# Metabolites annotated in human serum from type 2 diabetes patients with or without acute coronary syndrome (negative-ion LC-MS)

Fasting venous blood was drawn from adults with type 2 diabetes, some of whom also had acute coronary syndrome (unstable angina or myocardial infarction). Their serum was deproteinized with cold methanol and surveyed by untargeted reversed-phase LC-MS in negative-ion mode. Compounds were annotated by matching against metabolite databases, and this list records what was identified across all participants together.

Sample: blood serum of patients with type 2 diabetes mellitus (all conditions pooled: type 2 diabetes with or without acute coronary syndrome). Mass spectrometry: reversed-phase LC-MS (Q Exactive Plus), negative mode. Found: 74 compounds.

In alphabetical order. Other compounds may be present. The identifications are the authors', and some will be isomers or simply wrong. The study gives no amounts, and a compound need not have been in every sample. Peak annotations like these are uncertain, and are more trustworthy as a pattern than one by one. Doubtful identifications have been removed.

11,14-Eicosadienoic acid
13-HODE
2-Hydroxy-3-methylbutyric acid
3-Carboxy-4-methyl-5-pentyl-2-furanpropanoic acid
3-Hydroxybutyric acid
3-Hydroxydecanoic acid
3-Hydroxyisovaleric acid
4-Hydroxyhippuric acid
4-Methylcatechol sulfate
4-Pyridoxic acid
4-Vinylphenol sulfate
alpha-Tocopherol
Androstenediol 3-sulfate
Aspartic acid
Behenic acid
Cholesterol sulfate
Cholic acid
CMPF
Creatinine
Docosahexaenoic acid
FA 17:1
FA 18:3
FA 20:1
FA 20:3
FA 22:4
FA 22:5
FA 24:1
gamma-Linolenic acid
Gluconic acid
Glutamic acid
Glutamine
Indole-3-propionic acid
Indolelactic acid
Indoxyl sulfate
LPC 14:0
LPC 16:0
LPC 18:0
LPC 18:1
LPC 18:2
LPE 16:0
LPE 18:0
LPE 18:1
LPE 18:2
LPE 20:4
LPE 22:6
Methylpyrogallol sulfate
p-Cresol sulfate
PC 16:0_18:1
PC 16:0_18:2
PC 16:0_22:6
PC 18:0_18:2
PC 36:4
PC 38:4
PE 18:0_20:4
PE O-18:1_20:4
PE P-16:0_20:4
Phenylacetylglutamine
Phenylalanine
Phenyllactic acid
PI 16:0_20:4
PI 18:1_20:4
PI 34:1
PI 34:2
PI 36:3
PI 38:6
PI 40:6
Proline
Sulfate
Threonic acid
Tryptophan
Tyrosine
Uridine
Valine
Xanthine

Free fatty acids, lysophospholipids and phosphatidylinositols make up much of the list. It also includes several compounds made from diet by gut bacteria or from their products, such as indoxyl sulfate, p-cresol sulfate, phenylacetylglutamine and indole-3-propionic acid. CMPF, a furan fatty acid metabolite linked to fish intake, was also annotated.